# SM 32:1;O2

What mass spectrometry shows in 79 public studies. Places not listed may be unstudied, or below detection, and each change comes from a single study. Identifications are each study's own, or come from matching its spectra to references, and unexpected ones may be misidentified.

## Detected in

blood plasma (Homo sapiens)  10 studies
blood serum (Homo sapiens)  8 studies
Huh7 cells (Homo sapiens)  2 studies
intestinal contents (Larimichthys crocea)  2 studies
heart (Mus musculus)  2 studies
liver (Mus musculus)  2 studies
longissimus dorsi muscle (Ovis aries)  2 studies
blood serum (Rattus norvegicus)  2 studies
mammary epithelial cells (Bos taurus)  1 study
liver (Canis lupus familiaris)  1 study
lung (Canis lupus familiaris)  1 study
lung (Canis lupus familiaris with Toxocara canis)  1 study
semen (Capra hircus)  1 study
liver (Eleutheronema tetradactylum)  1 study
intestine (Eleutheronema tetradactylum)  1 study
peripheral blood mononuclear cells (Homo sapiens)  1 study
seminal plasma (Homo sapiens)  1 study
MDA-MB-231 cells (Homo sapiens)  1 study
skeletal muscle (Homo sapiens)  1 study
iPSC-derived brain organoids (Homo sapiens)  1 study
heart left ventricle (Homo sapiens)  1 study
colorectal tumor (Homo sapiens)  1 study
neuroblastoma PDX-derived organoid cells (Homo sapiens)  1 study
A549 cells (Homo sapiens)  1 study
HCT116 cells (Homo sapiens)  1 study
DLD-1 cells (Homo sapiens)  1 study
left atrial appendage (Homo sapiens)  1 study
tear fluid (Homo sapiens)  1 study
urine (Homo sapiens)  1 study
N/TERT-1 cells (Homo sapiens)  1 study
breast milk (Homo sapiens)  1 study
SH-SY5Y cells (Homo sapiens)  1 study
gingiva (Homo sapiens)  1 study
semen (Homo sapiens)  1 study
THP-1 macrophages (Homo sapiens)  1 study
esophageal squamous cell carcinoma cells (Homo sapiens)  1 study
regulatory T cells (Homo sapiens)  1 study
OVCAR-8 cells (Homo sapiens)  1 study
786-O cells (Homo sapiens)  1 study
corpus callosum (Homo sapiens)  1 study
breast cancer cell lines (Homo sapiens)  1 study
cancer-associated adipocytes (Mus musculus)  1 study
sperm (Mus musculus)  1 study
gastrocnemius muscle (Mus musculus)  1 study
BV-2 cells (Mus musculus)  1 study
tumor-associated macrophages (Mus musculus)  1 study
skeletal muscle (Mus musculus)  1 study
C2C12 cells (Mus musculus)  1 study
hepatocytes (Mus musculus)  1 study
blood serum (Mus musculus)  1 study
brown adipose tissue (Mus musculus)  1 study
colon contents (Mus musculus)  1 study
colon contents (Mus musculus with Trichinella spiralis)  1 study
alveolar macrophages (Mus musculus)  1 study
skeletal muscle satellite cells (Ovis aries)  1 study
liver (Rattus norvegicus)  1 study
colon (Rattus norvegicus)  1 study
feces (Rattus norvegicus)  1 study
placenta (Sus scrofa)  1 study

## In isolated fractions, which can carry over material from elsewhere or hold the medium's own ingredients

retina, photoreceptor outer segments (Danio rerio)  1 study
BV-2 cells, culture medium (Mus musculus)  1 study

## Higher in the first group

colon contents of male C57BL/6 mice | Trichinella spiralis infection (8 dpi) vs uninfected | 5.1x (n=6)
primary mammary epithelial cells of dairy cows expanded in culture | complete medium vs medium lacking all essential amino acids (6 h) | 1.7x (n=6)

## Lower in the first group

mouse C2C12 cells | Scd1 knockout vs wild type, both differentiated for 96 h | 2.2x (n=3)
human Calu-3 lung adenocarcinoma cells | influenza A virus infection (MOI 1, 12 h) vs mock | 1.5x (n=4)
colonic feces of Sprague-Dawley rats | podophyllotoxin vs control | 2.2x (n=7)